Isochlorogenic acid B

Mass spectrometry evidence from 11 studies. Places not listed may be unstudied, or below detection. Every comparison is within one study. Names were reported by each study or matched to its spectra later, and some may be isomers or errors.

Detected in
- leaf (Camellia sinensis); 1 study
- leaf (Chuquiraga spinosa); 1 study
- leaf (Cynara scolymus); 1 study
- leaf (Espeletia spp.); 1 study
- leaf (Gymnanthemum amygdalinum); 1 study
- bud (Lycium barbarum); 1 study
- root (Nicotiana tabacum); 1 study
- leaf (Nicotiana tabacum); 1 study
- flower (Oldenlandia corymbosa); 1 study
- fruit (Oldenlandia corymbosa); 1 study
- leaf (Oldenlandia corymbosa); 1 study
- flower (Oldenlandia diffusa); 1 study
- fruit (Solanum lycopersicum); 1 study
- leaf (Solanum tuberosum); 1 study
- leaf (Vernonanthura beyrichii); 1 study
- leaf (Vernonanthura phosphorica); 1 study
- stem (Vitex negundo); 1 study
- leaf (Vitex negundo); 1 study

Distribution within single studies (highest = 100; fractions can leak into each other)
- Vitex negundo: stem 100, leaf 5, flower 1

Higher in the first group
- chemical plus bio-organic fertilizer vs chemical fertilizer alone [roots of Nicotiana tabacum plants grown in rhizoboxes]: 2× (n=3)

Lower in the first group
- post-herbivory (6 weeks after leaf beetle feeding) vs no herbivory [surface-sterilized leaves of field-grown Camellia sinensis (cultivar Zhuyeqi) tea plants]: 2.1× (n=3)

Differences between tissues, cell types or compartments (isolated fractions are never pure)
- flower vs leaf [Oldenlandia corymbosa]: 3.8× lower (n=6)
- flower vs leaf [Oldenlandia diffusa]: 7.8× higher (n=6)
- flower vs stem [Vitex negundo]: 110× lower (n=3)
- flower vs leaf [Vitex negundo]: 5.8× lower (n=3)
- fruit vs flower [Oldenlandia corymbosa]: 3.5× higher (n=6)
- fruit vs flower [Oldenlandia diffusa]: 13× lower (n=6)
- leaf vs root [Oldenlandia corymbosa]: 890× higher (n=6)
- leaf vs root [Oldenlandia diffusa]: 30× higher (n=6)
- stem vs root [Oldenlandia corymbosa]: 42× higher (n=6)
- stem vs root [Oldenlandia diffusa]: 8.8× higher (n=6)
- stem vs leaf [Vitex negundo]: 17× higher (n=3)